Time course of polar metabolites in Mesotaenium endlicherianum under UV-B or control light

Mesotaenium endlicherianum, a unicellular streptophyte alga closely related to land plants, was grown on solid medium and then kept either under growth light alone or with added UV-B (peak 311 nm, 1.7–2.9 W/m²) for 3 hours. Both regimes were sampled from 0 to 6 hours, so the UV-B samples at 4, 5 and 6 hours show recovery after the lamps were switched off. Extracts were analysed by reversed-phase LC-MS in negative ion mode.

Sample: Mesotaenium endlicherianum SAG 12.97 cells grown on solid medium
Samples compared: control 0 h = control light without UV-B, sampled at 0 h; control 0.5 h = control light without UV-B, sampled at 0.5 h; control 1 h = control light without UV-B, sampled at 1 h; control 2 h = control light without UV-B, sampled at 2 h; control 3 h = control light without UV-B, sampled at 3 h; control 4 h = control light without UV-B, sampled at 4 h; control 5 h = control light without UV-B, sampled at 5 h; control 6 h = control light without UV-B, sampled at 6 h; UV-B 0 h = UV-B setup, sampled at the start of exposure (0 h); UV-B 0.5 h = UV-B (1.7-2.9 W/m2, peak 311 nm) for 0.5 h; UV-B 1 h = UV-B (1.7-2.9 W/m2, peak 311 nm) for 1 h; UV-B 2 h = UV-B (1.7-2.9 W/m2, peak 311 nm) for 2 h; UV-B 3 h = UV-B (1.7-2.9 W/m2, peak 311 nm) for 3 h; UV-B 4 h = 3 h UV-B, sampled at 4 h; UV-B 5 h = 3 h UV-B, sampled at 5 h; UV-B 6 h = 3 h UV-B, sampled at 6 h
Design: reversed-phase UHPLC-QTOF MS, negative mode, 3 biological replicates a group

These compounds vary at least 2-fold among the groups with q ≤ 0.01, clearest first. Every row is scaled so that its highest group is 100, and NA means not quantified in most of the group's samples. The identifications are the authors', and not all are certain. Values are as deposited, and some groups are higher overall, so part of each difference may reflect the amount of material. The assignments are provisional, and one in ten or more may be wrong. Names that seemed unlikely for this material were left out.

metabolite	control 0 h	control 0.5 h	control 1 h	control 2 h	control 3 h	control 4 h	control 5 h	control 6 h	UV-B 0 h	UV-B 0.5 h	UV-B 1 h	UV-B 2 h	UV-B 3 h	UV-B 4 h	UV-B 5 h	UV-B 6 h
Isoleucine	12	13	12	10	15	13	13	13	12	35	71	70	80	85	96	100
Xanthine	10	5	7	6	5	8	8	6	14	8	6	100	79	54	27	23
Tryptophan	12	11	16	15	37	28	22	21	9	34	73	70	80	98	100	98
Succinic acid	28	21	25	22	27	24	23	22	19	12	10	15	35	46	88	100
Phenylalanine	27	26	25	24	33	26	23	19	22	53	78	78	87	93	95	100
5'-Methylthioadenosine	26	25	24	26	30	23	24	24	24	53	87	93	100	89	71	74
Alanine	25	22	21	20	26	24	23	25	23	32	30	26	37	47	82	100
UDP-galactose	50	38	30	33	24	19	20	17	45	57	92	100	37	39	20	11
Uridine	29	28	28	16	27	36	30	41	16	36	39	61	59	81	87	100
UDP	59	84	70	59	41	30	41	26	35	56	100	20	17	16	5	6
Tyrosine	25	33	38	45	82	72	78	81	20	54	95	100	74	65	58	56
Guanosine	53	26	42	38	45	41	37	37	49	64	93	92	97	100	98	92
Arginine	23	29	31	45	69	78	90	100	21	30	38	49	36	48	48	45
Glutamic acid	39	37	37	43	58	55	55	56	37	47	68	70	100	90	82	74
Ornithine	38	41	46	49	71	68	71	83	37	49	72	82	86	99	100	95
Phosphoenolpyruvic acid	64	70	51	48	49	32	39	36	88	39	48	48	26	44	71	100
Histidine	39	33	41	54	82	85	88	95	41	54	71	85	81	100	96	92
3-Phosphoglyceric acid	53	87	52	56	51	45	57	50	100	36	40	32	21	33	49	71
Fumaric acid	27	28	44	26	36	35	31	39	33	41	25	26	67	74	92	100
Aspartic acid	53	52	42	46	61	53	52	58	53	100	80	37	32	43	61	85
cis-Aconitic acid	60	69	40	63	77	91	66	82	100	52	80	18	42	18	35	29
S-Adenosylhomocysteine	40	39	42	52	90	78	100	92	35	48	53	46	52	61	54	67
Sedoheptulose 7-phosphate	75	90	100	95	85	81	86	81	91	69	71	50	39	42	67	80
Citric acid	37	37	35	29	60	37	47	35	52	47	100	24	21	35	20	18
NADP+	82	100	68	88	90	77	90	87	93	48	60	38	36	44	69	79
Serine	82	56	39	38	38	45	48	48	100	88	71	82	62	66	58	53
Pantothenic acid	81	86	75	73	97	71	42	42	97	87	100	70	69	79	89	92
Glycerol 3-phosphate	40	35	45	26	30	55	37	64	40	69	70	93	92	100	94	76
AMP	60	66	82	64	100	95	81	93	78	61	75	51	54	45	80	98
GMP	44	45	57	56	75	58	53	63	66	43	39	50	47	42	85	100

Isoleucine, tryptophan and phenylalanine stay low in the controls but climb during UV-B exposure and keep rising after it ends, reaching their highest levels at 5–6 hours. Xanthine behaves differently, peaking sharply at 2 hours of UV-B and then falling back. Arginine and S-adenosylhomocysteine rise over the day in both regimes, but much more in the controls, so UV-B damps a rise that follows time.